LPC 14:1

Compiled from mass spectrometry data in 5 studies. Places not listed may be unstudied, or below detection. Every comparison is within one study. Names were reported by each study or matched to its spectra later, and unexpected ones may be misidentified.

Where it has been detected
* AGS cells (Homo sapiens)  1 study
* blood plasma (Homo sapiens)  1 study
* gastrocnemius muscle (Mus musculus)  1 study
* milk (Mus musculus)  1 study
* blood serum (Rattus norvegicus)  1 study